## Bergapten

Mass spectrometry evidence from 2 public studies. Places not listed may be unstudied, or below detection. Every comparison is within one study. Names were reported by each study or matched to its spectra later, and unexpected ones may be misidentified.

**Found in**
plant-based burger (Cicer arietinum with Beta vulgaris with Daucus carota with Allium cepa with Allium sativum with Avena sativa with Manihot esculenta) [1 study]

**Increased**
roots of Peucedanum praeruptorum plants; flowering vs vegetative stage (root): 6.7× (n=3)
roots of Peucedanum praeruptorum plants; fruiting vs vegetative stage (root): 55× (n=3)